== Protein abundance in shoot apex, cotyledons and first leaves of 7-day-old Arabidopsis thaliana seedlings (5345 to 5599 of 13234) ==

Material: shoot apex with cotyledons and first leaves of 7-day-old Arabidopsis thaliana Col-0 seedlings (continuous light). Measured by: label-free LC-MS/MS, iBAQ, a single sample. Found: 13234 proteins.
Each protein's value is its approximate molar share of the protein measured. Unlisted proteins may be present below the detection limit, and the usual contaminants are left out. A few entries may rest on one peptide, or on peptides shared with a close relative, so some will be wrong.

Plant UBX domain-containing protein 13 (PUX13): 9.4 ppm; Rhodanese-like domain-containing protein 7 (STR7): 9.4 ppm; GDSL esterase/lipase At1g09390 (At1g09390): 9.4 ppm; Kinesin-like protein KIN-5D (KIN5D): 9.4 ppm; Chromatin structure-remodeling complex protein SYD (SYD): 9.3 ppm; U2 small nuclear ribonucleoprotein B'' (U2B''): 9.3 ppm; Probable sugar phosphate/phosphate translocator At1g12500 (At1g12500): 9.3 ppm; AT3g05760/F10A16_5 (At3g05760): 9.3 ppm; KH domain-containing protein At2g38610 (At2g38610): 9.3 ppm; Thiol protease aleurain-like (At3g45310): 9.3 ppm; Allantoinase (ALN): 9.3 ppm; AT5g20600/F7C8_190 (At5g20600): 9.3 ppm; Steroid 5-alpha reductase C-terminal domain-containing protein (At1g73650): 9.3 ppm; Conserved oligomeric Golgi complex subunit 8 (COG8): 9.3 ppm; Adenine nucleotide alpha hydrolases-like superfamily protein (At3g62550): 9.3 ppm; Class I peptide chain release factor (At1g62850): 9.3 ppm; Replication factor C subunit 5 (RFC5): 9.3 ppm; Small ribosomal subunit protein bS18c (At1g07210): 9.3 ppm; MOB kinase activator-like 1A (MOB1A): 9.3 ppm; Dem protein (At3g19240): 9.3 ppm; AT4G12290: 9.3 ppm; Mitochondrial Rho GTPase 2 (MIRO2): 9.3 ppm; Carbohydrate-binding-like fold (At5g01260): 9.3 ppm; Tetrapyrrole methylase domain-containing protein (At1g45110): 9.3 ppm; Protein indeterminate-domain 6, chloroplastic (IDD6): 9.3 ppm; Transmembrane protein (At4g32680): 9.3 ppm; Protein VASCULAR ASSOCIATED DEATH 1, chloroplastic (VAD1): 9.3 ppm; Protein NETWORKED 2A (NET2A): 9.3 ppm; Protein ecdysoneless homolog (At5g65490): 9.3 ppm.
Replication protein A 32 kDa subunit B (RPA2B): 9.3 ppm; Methyl-CpG-binding domain-containing protein 11 (MBD11): 9.3 ppm; Calmodulin-like protein 10 (CML10): 9.3 ppm; Ypt/Rab-GAP domain of gyp1p superfamily protein (At3g55020): 9.3 ppm; AT4G02850: 9.3 ppm; Protein NEOXANTHIN-DEFICIENT 1 (NDX1): 9.3 ppm; Uncharacterized protein AT4g05150 (At4g05150): 9.3 ppm; DEAD-box ATP-dependent RNA helicase 46 (RH46): 9.2 ppm; Lung seven transmembrane receptor family protein (At2g01070): 9.2 ppm; Organelle RRM domain-containing protein 6, chloroplastic (ORRM6): 9.2 ppm; Probable acyl-activating enzyme 9 (AEE9): 9.2 ppm; Serine/threonine-protein kinase SRK2D (SRK2D): 9.2 ppm; Hypersensitive-induced response protein 3 (HIR3): 9.2 ppm; Leucine-rich repeat (LRR) family protein (At5g07910): 9.2 ppm; DNAJ heat shock N-terminal domain-containing protein (At1g18700): 9.2 ppm; Receptor-like protein kinase HSL1 (HSL1): 9.2 ppm; AB hydrolase-1 domain-containing protein (At5g19850): 9.2 ppm; Folate synthesis bifunctional protein, mitochondrial (MitHPPK/DHPS): 9.2 ppm; Bifunctional inhibitor/lipid-transfer protein/seed storage 2S albumin superfamily protein (At4g22505): 9.2 ppm; Zinc transporter 11 (ZIP11): 9.2 ppm; Regulatory-associated protein of TOR 1 (RAPTOR1): 9.2 ppm; Suppressor of mec-8 and unc-52 protein homolog 2 (SMU2): 9.2 ppm; Protein AIG2 C (AIG2C): 9.2 ppm; Inorganic pyrophosphatase TTM1 (TTM1): 9.2 ppm; Plastid division protein PDV2 (PDV2): 9.2 ppm; TRAF-like superfamily protein (At4g16045): 9.2 ppm; Potassium transporter 13 (POT13): 9.2 ppm; Ribonucleoside-diphosphate reductase small chain C (TSO2): 9.2 ppm; MAPK kinase substrate protein At1g80180 (At1g80180): 9.2 ppm.
Uncharacterized protein (At3g50370): 9.2 ppm; Interactor of constitutive active ROPs 2, chloroplastic (ICR2): 9.2 ppm; Germin-like protein subfamily 1 member 10 (At5g38930): 9.2 ppm; Fcf2 pre-rRNA processing protein (At5g30495): 9.2 ppm; Myosin-6 (XI-2): 9.1 ppm; ATP synthase subunit a-2 (ATP6-2): 9.1 ppm; Uncharacterized protein (At2g04650): 9.1 ppm; Conserved oligomeric Golgi complex subunit 1 (COG1): 9.1 ppm; DNA helicase (At2g03270): 9.1 ppm; Protein BRASSINOSTEROID INSENSITIVE 1 (BRI1): 9.1 ppm; AT4G10030: 9.1 ppm; Splicing factor U2af small subunit B (U2AF35B): 9.1 ppm; Histone deacetylase 6 (HDA6): 9.1 ppm; Probably inactive leucine-rich repeat receptor-like protein kinase IMK2 (IMK2): 9.1 ppm; Rac-like GTP-binding protein ARAC10 (ARAC10): 9.1 ppm; E3 ubiquitin-protein ligase RNF170-like protein (DUF 1232) (At1g72175): 9.1 ppm; DEAD-box ATP-dependent RNA helicase 12 (RH12): 9.1 ppm; Serine/arginine-rich splicing factor RS31 (RS31): 9.1 ppm; Probable methyltransferase PMT7 (At5g04060): 9.1 ppm; Pentatricopeptide repeat-containing protein At1g10270 (GRP23): 9.1 ppm; Putative guanylate binding protein (At2g38840): 9.1 ppm; ESP1: 9.1 ppm; G-protein coupled receptor (At4g36440): 9.1 ppm; RNA-binding KH domain-containing protein (At5g15270): 9.1 ppm; Lipoyl synthase, chloroplastic (LIP1P): 9.1 ppm; Probably inactive leucine-rich repeat receptor-like protein kinase At3g28040 (At3g28040): 9.1 ppm; AT1G76590 protein (At1g76590): 9.1 ppm; 5'-3' exoribonuclease 4 (XRN4): 9.1 ppm; Glutathione hydrolase 3 (GGT3): 9 ppm.
Pectin lyase-like superfamily protein (At3g06770): 9 ppm; Probable beta-1,4-xylosyltransferase IRX10 (IRX10): 9 ppm; Transcription factor TGA6 (TGA6): 9 ppm; At1g55840/F14J16_2 (At1g55840): 9 ppm; ATMAP4K: 9 ppm; Patatin (At1g33270): 9 ppm; Nudix hydrolase 15, mitochondrial (NUDT15): 9 ppm; USP domain-containing protein (At3g47910): 9 ppm; (thale cress) hypothetical protein (At5g20130): 9 ppm; Pre-mRNA-processing protein 40A (PRP40A): 9 ppm; ARM repeat superfamily protein (At3g15180): 9 ppm; Subtilisin-like protease SBT1.1 (SBTI1.1): 9 ppm; AT5G17900: 9 ppm; Microtubule-associated protein TORTIFOLIA1 (TOR1): 9 ppm; AT5G58740: 9 ppm; Uncharacterized protein (At1g07470): 9 ppm; Nucleoporin protein Ndc1-Nup protein (At1g73240): 9 ppm; Protein MOS2 (MOS2): 9 ppm; Elongator complex protein 5 (ELP5): 9 ppm; Fasciclin-like arabinogalactan protein 16 (FLA16): 9 ppm; Transmembrane protein (At4g13150): 9 ppm; Pre-mRNA-splicing factor SYF2 (At2g16860): 8.9 ppm; U-box domain-containing protein 4 (PUB4): 8.9 ppm; Protein root UVB sensitive 6 (RUS6): 8.9 ppm; Probable 6-phosphogluconolactonase 2 (PGL2): 8.9 ppm; (thale cress) hypothetical protein (At3g04500): 8.9 ppm; Protein disulfide-isomerase SCO2 (SCO2): 8.9 ppm; Protein CYSTEINE-RICH TRANSMEMBRANE MODULE 8 (CYSTM8): 8.9 ppm; Expressed protein (At2g23120): 8.9 ppm.
GAG1At protein (At1g16000): 8.9 ppm; (thale cress) hypothetical protein (At5g12120): 8.9 ppm; 2-methoxy-6-polyprenyl-1,4-benzoquinol methylase, mitochondrial (COQ5): 8.9 ppm; Ras-related protein RABG3b (RABG3B): 8.9 ppm; Protein PLASTID TRANSCRIPTIONALLY ACTIVE 7 (PTAC7): 8.9 ppm; ATP-dependent 6-phosphofructokinase 4, chloroplastic (PFK4): 8.9 ppm; 5-formyltetrahydrofolate cyclo-ligase, mitochondrial (5FCL): 8.9 ppm; GDSL esterase/lipase At2g04570 (At2g04570): 8.9 ppm; Casein kinase 1-like protein 3 (CKL3): 8.9 ppm; Putative ion channel POLLUX-like 2 (At5g43745): 8.9 ppm; Eukaryotic translation initiation factor-like protein (At1g11480): 8.9 ppm; Phosphatidylinositol 4-kinase alpha 1 (PI4KA1): 8.9 ppm; THO complex subunit 5B (THO5B): 8.9 ppm; Uncharacterized protein At3g52050 (At3g52050): 8.9 ppm; Ubiquitin system component Cue protein (At1g27752): 8.9 ppm; Mitochondrial inner membrane protein OXA1 (OXA1): 8.9 ppm; Senescence/dehydration-associated protein At3g51250 (At3g51250): 8.9 ppm; UPF0426 protein At1g28150, chloroplastic (At1g28150): 8.8 ppm; rRNA (cytosine-C(5))-methyltransferase NOP2C (NOP2C): 8.8 ppm; Chaperone protein dnaJ 50 (C50): 8.8 ppm; (thale cress) hypothetical protein (At3g13845): 8.8 ppm; Ricin B-like lectin EULS3 (EULS3): 8.8 ppm; Protein SEEDLING PLASTID DEVELOPMENT 1 (SPD1): 8.8 ppm; AP-4 complex subunit sigma (At2g19790): 8.8 ppm; Potassium transporter 3 (POT3): 8.8 ppm; RRM domain-containing protein (At5g32450): 8.8 ppm; WD repeat-containing protein 26 homolog (WDR26): 8.8 ppm; 8-amino-7-oxononanoate synthase (At3g09050): 8.8 ppm; Probable aldo-keto reductase 3 (At1g60690): 8.8 ppm.
Plant UBX domain-containing protein 1 (PUX1): 8.8 ppm; Nuclear pore complex protein NUP1 (NUP1): 8.8 ppm; Calcium-dependent protein kinase 10 (CPK10): 8.8 ppm; AT3G63160: 8.8 ppm; Ras-related protein RABA4b (RABA4B): 8.8 ppm; Transmembrane emp24 domain-containing protein p24delta9 (At1g26690): 8.8 ppm; (thale cress) hypothetical protein (At4g28210): 8.8 ppm; Probable pectinesterase/pectinesterase inhibitor 21 (PME21): 8.8 ppm; Probable protein phosphatase 2C 71 (At5g24940): 8.8 ppm; D-xylose-proton symporter-like 2 (At5g17010): 8.8 ppm; Polyol transporter 5 (PLT5): 8.8 ppm; DUF21 domain-containing protein At4g14230 (CBSDUF2): 8.8 ppm; P-loop containing nucleoside triphosphate hydrolases superfamily protein (At3g19740): 8.8 ppm; (thale cress) hypothetical protein (At4g10330): 8.8 ppm; Glutathione S-transferase U7 (GSTU7): 8.8 ppm; AT3G26780: 8.7 ppm; SCY1-like protein 2 B (SCYL2B): 8.7 ppm; GrpE protein homolog 1, mitochondrial (Mge1): 8.7 ppm; Protein GRIP (GRIP): 8.7 ppm; AT3G49800: 8.7 ppm; AP-3 complex subunit mu (AP3M): 8.7 ppm; tRNA(adenine(34)) deaminase, chloroplastic (TADA): 8.7 ppm; Protein RRP6-like 2 (RRP6L2): 8.7 ppm; Protein GID8 homolog (GID8): 8.7 ppm; Exostosin family protein (At1g21480): 8.7 ppm; Cytochrome B561, amino-terminal protein (At1g07970): 8.7 ppm; Flowering time control protein FY (FY): 8.7 ppm; Kinesin-like protein KIN-14E (KIN14E): 8.7 ppm; Alpha/beta hydrolase family protein (At1g15060): 8.7 ppm.
E3 ubiquitin ligase BIG BROTHER-related (BBR): 8.7 ppm; non-specific serine/threonine protein kinase (At3g23310): 8.7 ppm; Neurofilament light protein (At5g25070): 8.7 ppm; Alanine-tRNA ligase (At2g45060): 8.7 ppm; Pentatricopeptide repeat-containing protein At5g48910 (PCMP-H38): 8.7 ppm; AT1G55140: 8.7 ppm; Cytochrome b561, DM13 and DOMON domain-containing protein At5g54830 (At5g54830): 8.7 ppm; tRNA (mnm(5)s(2)U34)-methyltransferase, chloroplastic (At1g16445): 8.7 ppm; AT1G79070: 8.7 ppm; (thale cress) hypothetical protein (At3g03570): 8.7 ppm; Amidase family protein (At5g07360): 8.7 ppm; 5'-adenylylsulfate reductase 1, chloroplastic (APR1): 8.7 ppm; DDRGK domain-containing protein 1 (At4g27120): 8.7 ppm; Putative phospholipid:diacylglycerol acyltransferase 2 (PDAT2): 8.7 ppm; 16 kDa phloem protein 1 (PP16-1): 8.7 ppm; CTF2B: 8.7 ppm; 2-(3-amino-3-carboxypropyl)histidine synthase subunit 2 (At3g59630): 8.7 ppm; ABC transporter D family member 1 (ABCD1): 8.7 ppm; COBRA-like protein 7 (COBL7): 8.6 ppm; glucan endo-1,3-beta-D-glucosidase (At2g05790): 8.6 ppm; Protein NRT1/ PTR FAMILY 5.1 (NPF5.1): 8.6 ppm; Callose synthase 12 (CALS12): 8.6 ppm; 65-kDa microtubule-associated protein 2 (MAP65-2): 8.6 ppm; non-specific serine/threonine protein kinase (At2g32850): 8.6 ppm; Uncharacterized protein (At2g21195): 8.6 ppm; glucose-6-phosphate 1-epimerase (At3g01590): 8.6 ppm; Transcription factor bHLH111 (BHLH111): 8.6 ppm; (thale cress) hypothetical protein (At5g55670): 8.6 ppm; Periodic tryptophan protein 2 (PWP2): 8.6 ppm.
Methyltransferase-like protein 5 (At4g28830): 8.6 ppm; (thale cress) hypothetical protein (At3g52470): 8.6 ppm; Mitochondrial import receptor subunit TOM20-4 (TOM20-4): 8.6 ppm; Apoptosis inhibitory protein 5 (API5) (At1g29030): 8.6 ppm; ER lumen protein retaining receptor family protein (At2g21190): 8.6 ppm; T1N6.14 protein (At1g01730): 8.6 ppm; O-fucosyltransferase 15 (OFUT15): 8.6 ppm; rRNA biogenesis protein RRP36 (At1g12650): 8.6 ppm; (thale cress) hypothetical protein (At4g30845): 8.6 ppm; At4g13330 (At4g13330): 8.6 ppm; Calmodulin-binding transcription activator 5 (CAMTA5): 8.6 ppm; At2g17350 (At2g17350): 8.6 ppm; Tonoplast dicarboxylate transporter (TDT): 8.6 ppm; Histone deacetylase 19 (HDA19): 8.6 ppm; Filament-like plant protein 6 (FPP6): 8.6 ppm; U3 ribonucleoprotein (Utp) family protein (At4g02400): 8.6 ppm; Bifunctional inhibitor/plant lipid transfer protein/seed storage helical domain-containing protein (At5g48490): 8.5 ppm; UDP-glycosyltransferase 76C1 (UGT76C1): 8.5 ppm; ABC transporter B family member 27 (ABCB27): 8.5 ppm; Transcription initiation factor IIF subunit alpha (RAP74): 8.5 ppm; Organelle RRM domain-containing protein 1, chloroplastic (ORRM1): 8.5 ppm; Alpha/beta-Hydrolases superfamily protein (At5g19630): 8.5 ppm; Serine/threonine-protein phosphatase PP2A-2 catalytic subunit (PP2A2): 8.5 ppm; Protein SMAX1-LIKE 6 (SMXL6): 8.5 ppm; ECA1-like gametogenesis related family protein (At3g01324): 8.5 ppm; AT1G21660 protein (At1g21660): 8.5 ppm; TLR4 regulator/MIR-interacting MSAP protein (At1g42480): 8.5 ppm; Probable protein phosphatase 2C 64 (PP2C64): 8.5 ppm; Malectin-like domain-containing protein (At1g51840): 8.5 ppm.
Bet1-like SNARE 1-2 (BET12): 8.5 ppm; J domain-containing protein (At3g57340): 8.5 ppm; Eukaryotic translation initiation factor 4B1 (EIF4B1): 8.5 ppm; Lipoxygenase 6, chloroplastic (LOX6): 8.5 ppm; SUMO-activating enzyme subunit 1A (SAE1A): 8.5 ppm; AAA-type ATPase family protein / ankyrin repeat family protein (At3g24530): 8.4 ppm; Transducin family protein / WD-40 repeat family protein (At4g04940): 8.4 ppm; 1-aminocyclopropane-1-carboxylate oxidase homolog 2 (At1g06640): 8.4 ppm; Surfeit locus protein 1 (SURF1): 8.4 ppm; At5g58950 (At5g58950): 8.4 ppm; Zinc finger CCCH domain-containing protein 34 (At3g06410): 8.4 ppm; Histone-lysine N-methyltransferase ASHR2 (ASHR2): 8.4 ppm; Very-long-chain aldehyde decarbonylase CER3 (CER3): 8.4 ppm; AT5G56020: 8.4 ppm; Haloacid dehalogenase-like hydrolase (HAD) superfamily protein (At3g10970): 8.4 ppm; Transcription factor TCP8 (TCP8): 8.4 ppm; Ribonucleoside-diphosphate reductase large subunit (RNR1): 8.4 ppm; ADP-ribosylation factor (At5g17060): 8.4 ppm; Translation initiation factor eIF2B subunit alpha (At1g53880): 8.4 ppm; Beta-glucosidase 8 (BGLU8): 8.4 ppm; Beta carbonic anhydrase 6, mitochondrial (BCA6): 8.4 ppm; Zinc finger CCCH domain-containing protein 30 (At2g41900): 8.4 ppm; PHD finger protein ALFIN-LIKE 6 (AL6): 8.4 ppm.